3-Hydroxybutyrylcarnitine

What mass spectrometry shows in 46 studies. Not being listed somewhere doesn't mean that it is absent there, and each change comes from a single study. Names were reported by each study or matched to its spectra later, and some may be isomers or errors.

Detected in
* blood plasma (Homo sapiens) [7 studies]
* blood serum (Mus musculus) [3 studies]
* heart (Mus musculus) [3 studies]
* milk (Bos taurus) [2 studies]
* urine (Homo sapiens) [2 studies]
* blood serum (Homo sapiens) [2 studies]
* intestinal contents (Larimichthys crocea) [2 studies]
* milk (Bos grunniens) [1 study]
* milk (Bubalus bubalis) [1 study]
* milk (Camelus bactrianus) [1 study]
* semen (Capra hircus) [1 study]
* milk (Capra hircus) [1 study]
* head (Drosophila melanogaster) [1 study]
* whole body (Drosophila melanogaster) [1 study]
* brain (Eleutheronema tetradactylum) [1 study]
* milk (Equus asinus) [1 study]
* milk (Equus caballus) [1 study]
* HEK293 cells (Homo sapiens) [1 study]
* T47D cells (Homo sapiens) [1 study]
* colostrum (Homo sapiens) [1 study]
* stomach (Homo sapiens) [1 study]
* A549 cells (Homo sapiens) [1 study]
* A549 cells (Homo sapiens with Alphainfluenzavirus influenzae) [1 study]
* bronchial epithelial lining fluid (Homo sapiens) [1 study]
* sputum (Homo sapiens) [1 study]
* B cells (Homo sapiens) [1 study]
* PC-3M cells (Homo sapiens) [1 study]
* semen (Homo sapiens) [1 study]
* MCF-7 cells (Homo sapiens) [1 study]
* MDA-MB-231 cells (Homo sapiens) [1 study]
* regulatory T cells (Homo sapiens) [1 study]
* oral squamous cell carcinoma (Mus musculus) [1 study]
* 4T1 tumor (Mus musculus) [1 study]
* gastrocnemius muscle (Mus musculus) [1 study]
* lung (Mus musculus) [1 study]
* blood plasma (Mus musculus) [1 study]
* intestinal contents (Mus musculus) [1 study]
* intestinal contents (Mus musculus with Escherichia coli) [1 study]
* cerebral cortex (Mus musculus) [1 study]
* liver (Mus musculus) [1 study]
* embryonic fibroblasts (Mus musculus) [1 study]
* quadriceps muscle (Mus musculus) [1 study]
* longissimus dorsi muscle (Ovis aries) [1 study]
* milk (Ovis aries) [1 study]
* blood plasma (Rattus norvegicus) [1 study]
* blood serum (Rattus norvegicus) [1 study]
* milk (Sus scrofa) [1 study]
* blood serum (Sus scrofa) [1 study]

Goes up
* transplant recipients at acute GVHD onset vs healthy sibling donors — human EDTA blood plasma from adults in HLA-identical sibling stem cell transplant pairs — 1.7× (n=26)
* KMT9α siRNA knockdown vs control siRNA (72 h) — human PC-3M prostate cancer cells — 1.8× (n=6)

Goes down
* high sugar diet (7 days) vs control diet, both refed with glucose — bodies (thorax and abdomen) of adult male Drosophila melanogaster (w1118CS) — 1.7× (n=5)